**Theophylline**

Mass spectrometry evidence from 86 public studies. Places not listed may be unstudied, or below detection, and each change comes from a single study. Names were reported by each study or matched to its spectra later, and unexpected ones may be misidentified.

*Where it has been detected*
- blood serum (Homo sapiens) [28 studies]
- blood plasma (Homo sapiens) [26 studies]
- feces (Homo sapiens) [12 studies]
- urine (Homo sapiens) [5 studies]
- tea infusion (Camellia sinensis) [1 study]
- leaf (Camellia sinensis) [1 study]
- liver (Homo sapiens) [1 study]
- vaginal secretion (Homo sapiens) [1 study]
- colostrum (Homo sapiens) [1 study]
- blood (Homo sapiens) [1 study]
- dried blood spot (Homo sapiens) [1 study]
- cerebrospinal fluid (Homo sapiens) [1 study]
- seminal plasma (Homo sapiens) [1 study]
- platelets (Homo sapiens) [1 study]
- bronchial epithelial lining fluid (Homo sapiens) [1 study]
- nasal lavage fluid (Homo sapiens) [1 study]
- sputum (Homo sapiens) [1 study]
- breast milk (Homo sapiens) [1 study]
- sweat (Homo sapiens) [1 study]
- skin (Homo sapiens) [1 study]
- meconium (Homo sapiens) [1 study]
- blood plasma (Homo sapiens with Trypanosoma brucei) [1 study]
- nasal mucus (Homo sapiens) [1 study]
- pancreas (Homo sapiens) [1 study]
- feces (Mus musculus) [1 study]
- esophagus (Rattus norvegicus) [1 study]

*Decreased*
- Parkinson's disease vs healthy controls [fasting blood plasma of adults]: 1.9-fold (n=50)
- transplant recipients at acute GvHD onset vs healthy sibling donors [EDTA blood plasma of adults]: 3.9-fold (n=12)
- transplant recipients without GVHD (day 90) vs healthy sibling donors [human EDTA blood plasma from adults in HLA-identical sibling stem cell transplant pairs]: 2.5-fold (n=30)
- transplant recipients at acute GVHD onset vs healthy sibling donors [human EDTA blood plasma from adults in HLA-identical sibling stem cell transplant pairs]: 2.9-fold (n=26)
- liver cirrhosis vs healthy [human blood serum]: 9.2-fold (n=26)